Isopropylmaleic acid

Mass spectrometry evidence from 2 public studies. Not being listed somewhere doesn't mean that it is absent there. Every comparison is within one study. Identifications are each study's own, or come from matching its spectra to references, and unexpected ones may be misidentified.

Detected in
cultured cells (Escherichia coli); 1 study

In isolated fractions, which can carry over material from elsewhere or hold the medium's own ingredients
cultured cells, culture medium (Saccharomyces cerevisiae); 1 study

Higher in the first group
Escherichia coli K-12 cells grown in shake flasks; fumarate vs glucose as carbon source: 2.4× (n=3)
Escherichia coli K-12 cells grown in shake flasks; succinate vs glucose as carbon source: 1.7× (n=3)
Escherichia coli K-12 cells grown in shake flasks; stationary phase (1 d) vs exponential phase, on glucose: 6.9× (n=3)
Escherichia coli K-12 cells grown in shake flasks; stationary phase (3 d) vs exponential phase, on glucose: 11× (n=3)